**Isovaleric acid**

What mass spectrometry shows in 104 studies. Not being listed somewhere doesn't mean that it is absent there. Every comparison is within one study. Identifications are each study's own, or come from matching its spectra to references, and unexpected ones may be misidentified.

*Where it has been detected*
- feces (Homo sapiens): 17 studies
- feces (Mus musculus): 16 studies
- blood plasma (Homo sapiens): 14 studies
- blood serum (Mus musculus): 12 studies
- blood serum (Homo sapiens): 8 studies
- colon contents (Mus musculus): 3 studies
- liver (Mus musculus): 3 studies
- cecal contents (Mus musculus): 2 studies
- colon (Mus musculus): 2 studies
- blood plasma (Mus musculus): 2 studies
- blood serum (Rattus norvegicus): 2 studies
- cultured cells (Bacteria): 1 study
- jejunal contents (Bos taurus): 1 study
- blood serum (Canis lupus familiaris): 1 study
- rumen fluid (Capra hircus): 1 study
- blood serum (Capra hircus): 1 study
- hindgut (Cyprinus carpio): 1 study
- feces (Felis catus): 1 study
- cecal contents (Gallus gallus): 1 study
- nasal lavage fluid (Homo sapiens): 1 study
- colostrum (Homo sapiens): 1 study
- diabetic foot ulcer (Homo sapiens with Staphylococcus aureus): 1 study
- cerebrospinal fluid (Homo sapiens): 1 study
- synovial fluid (Homo sapiens): 1 study
- nasopharynx (Homo sapiens): 1 study
- sputum (Homo sapiens): 1 study
- feces (Manis javanica with Manis pentadactyla): 1 study
- hepatocellular carcinoma (Mus musculus): 1 study
- feces (Mus musculus with Rhizopus microsporus): 1 study
- MSIE cells (Mus musculus): 1 study
- intestinal contents (Mus musculus): 1 study
- kidney (Mus musculus): 1 study
- feces (Mus musculus with Lacticaseibacillus rhamnosus with Bifidobacterium animalis with Bifidobacterium breve with Bifidobacterium longum): 1 study
- fetal serum (Mus musculus): 1 study
- rumen fluid (Ovis aries): 1 study
- blood plasma (Ovis aries): 1 study
- colonic contents (Ovis aries): 1 study
- cheese (Ovis aries with Penicillium roqueforti): 1 study
- liver (Rattus norvegicus): 1 study
- colon (Rattus norvegicus): 1 study
- cecal content (Rattus norvegicus): 1 study
- feces (Rattus norvegicus): 1 study
- intestine (Seriola dumerili): 1 study
- blood serum (Sus scrofa): 1 study
- wine (Vitis vinifera with Saccharomyces cerevisiae with Torulaspora delbrueckii with Lachancea thermotolerans with Pichia kluyveri with Metschnikowia pulcherrima with Starmerella bacillaris with Kazachstania aerobia): 1 study
- wine (Vitis vinifera with Saccharomyces cerevisiae): 1 study

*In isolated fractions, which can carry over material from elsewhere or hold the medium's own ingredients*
- Ect1/E6E7 cells, culture medium (Homo sapiens with Gardnerella vaginalis): 1 study
- Ect1/E6E7 cells, culture medium (Homo sapiens with Lactobacillus crispatus): 1 study
- End1/E6E7 cells, culture medium (Homo sapiens): 1 study
- End1/E6E7 cells, culture medium (Homo sapiens with Gardnerella vaginalis): 1 study
- End1/E6E7 cells, culture medium (Homo sapiens with Lactobacillus crispatus): 1 study
- VK2/E6E7 cells, culture medium (Homo sapiens): 1 study
- VK2/E6E7 cells, culture medium (Homo sapiens with Lactobacillus crispatus): 1 study
- culture medium (Lachnospiraceae bacterium): 1 study
- cultured cells, culture medium (Morganella morganii): 1 study
- MSIE cells, culture medium (Mus musculus): 1 study
- cultured cells, culture medium (Proteus mirabilis): 1 study
- cultured cells, culture medium (Providencia stuartii): 1 study

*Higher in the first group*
- blood serum of mice bearing orthotopic breast tumours | oral Bletilla striata polysaccharide vs untreated | 1.7x (n=3)
- blood serum of 87-week-old female C57BL/6J mice | 4 h time-restricted feeding (fasted overnight) vs ad libitum feeding (not fasted) | 1.8x (n=7)
- cecal content of 7-week-old female C57BL/6 mice | Envigo (hyperparasitemia-susceptible) vs Jackson (resistant) vendor mice | 2.5x (n=6)
- colon contents of 5-week-old male C57BL/6J mice | IBS model (Citrobacter rodentium infection plus water avoidance stress) vs healthy control, both given PBS | 3.5x (n=6)
- anaerobic PYG culture medium supernatant | Lachnospiraceae bacterium culture supernatant vs uninoculated PYG medium | 52x (n=3)
- colonic feces of Sprague-Dawley rats | podophyllotoxin (20 mg/kg/day) vs control | 2.7x (n=7)
- feces of mice | ionizing radiation vs sham | 2.1x (n=5)
- feces of C57BL/6J mice with DSS-induced colitis | probiotic Pro4-50 from start vs no probiotic, both with DSS colitis | 3.4x (n=7)
- feces of female BALB/c mice | synbiotic 2'-FL, LNnT and B. breve M-16V vs none, both in beta-lactoglobulin-sensitized mice | 1.9x (n=4)

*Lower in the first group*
- human EDTA blood plasma from adults in HLA-identical sibling stem cell transplant pairs | transplant recipients at acute GVHD onset vs healthy sibling donors | 1.9x (n=26)
- blood serum of 87-week-old female C57BL/6J mice | calorie restriction in two meals vs in one meal, both fasted overnight | 1.5x (n=8)
- feces of female C57BL/6J mice | vancomycin vs saline, day 7 | 300x (n=5)
- feces of female C57BL/6J mice | levofloxacin vs saline, day 7 | 19x (n=5)
- feces of female C57BL/6J mice | linezolid vs saline, day 7 | 83x (n=5)
- faeces of 8-week-old male C57BL/6 mice | antibiotic cocktail (3 days) vs untreated | 2.4x (n=38)
- human feces | infants vs their mothers | 5.4x (n=65)
- intestinal contents of mice | renal ischemia-reperfusion vs sham | 2x (n=7)